== Brown adipose tissue lipidome of mice at lights-off versus lights-on (reversed-phase LC-MS) ==

The interscapular brown fat of male C57BL/6J mice housed at 22 °C on a 12-hour light:dark cycle was sampled at the onset of the light phase (ZT0) and of the dark phase (ZT12). For these nocturnal animals, ZT12 is when activity and feeding begin. Brown adipocytes oxidize fatty acids to generate heat, drawing on intracellular stores and on triglyceride-rich lipoproteins broken down by lipoprotein lipase.

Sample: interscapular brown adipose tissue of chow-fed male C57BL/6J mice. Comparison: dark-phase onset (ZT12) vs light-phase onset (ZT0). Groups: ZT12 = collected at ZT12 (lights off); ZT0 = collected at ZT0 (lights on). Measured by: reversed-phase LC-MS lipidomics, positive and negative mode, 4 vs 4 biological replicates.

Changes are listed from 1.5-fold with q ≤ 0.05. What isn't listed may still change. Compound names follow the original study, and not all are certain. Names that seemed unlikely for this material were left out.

Of 277 compounds tested, 6 were higher and none lower in “ZT12” than in “ZT0”.

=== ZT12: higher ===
CAR 16:1;OH — 6.3×, 4/4 agree
CAR 14:1 — 5.7×, 4/4 agree
CAR 16:0;OH — 4.7×, 4/4 agree
CAR 18:2 — 4.2×, 4/4 agree
CAR 18:1 — 4×, 4/4 agree
CAR 16:1 — 3.9×, 4/4 agree

The lipids that increased at ZT12 are all acylcarnitines. Alongside ordinary long-chain species (14:1 to 18:2), the list includes hydroxylated 16:0 and 16:1 acylcarnitines, which are thought to derive from 3-hydroxyacyl-CoA intermediates of mitochondrial beta-oxidation. Individual mice differed noticeably, and some animals sampled later in the dark phase showed similarly high levels.